**Small molecules in Microchloropsis gaditana cells after 3 days at very-low CO2**

Microchloropsis gaditana (formerly Nannochloropsis gaditana) is a marine oleaginous microalga studied for biofuels and bioproducts. Mid-log-phase cells were resuspended in F/2 seawater medium and bubbled with air containing 0.03% CO2 for 3 days. This condition is close to ambient air and is called very-low CO2 in contrast to a 3% CO2 supplement. Polar and semi-polar metabolites were extracted, derivatized and identified by GC-MS matching against a spectral library.

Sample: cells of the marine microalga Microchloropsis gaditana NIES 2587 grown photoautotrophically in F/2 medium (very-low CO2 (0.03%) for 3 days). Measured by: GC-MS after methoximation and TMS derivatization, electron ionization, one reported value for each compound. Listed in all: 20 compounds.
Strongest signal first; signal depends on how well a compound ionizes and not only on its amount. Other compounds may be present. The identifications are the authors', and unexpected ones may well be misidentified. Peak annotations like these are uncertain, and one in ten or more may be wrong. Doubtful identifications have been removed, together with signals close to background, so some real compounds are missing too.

1. Galactose
2. Glycerol
3. Fructose
4. GABA
5. Proline
6. Ethanolamine
7. Palmitic acid
8. Phytol
9. myo-Inositol
10. Threonine
11. Alanine
12. Glycine
13. Glucose
14. Stearic acid
15. Valine
16. Linoleic acid
17. Leucine
18. Succinic acid
19. alpha-Tocopherol
20. Mannose

The highest signals are simple sugars and polyols (galactose, glycerol, fructose), followed by the amino acids GABA and proline and by ethanolamine. Phytol, the side chain of chlorophyll, and free palmitic acid also rank high, followed by myo-inositol. In a survey like this, free fatty acids and phytol may partly come from breakdown of lipids and pigments during extraction.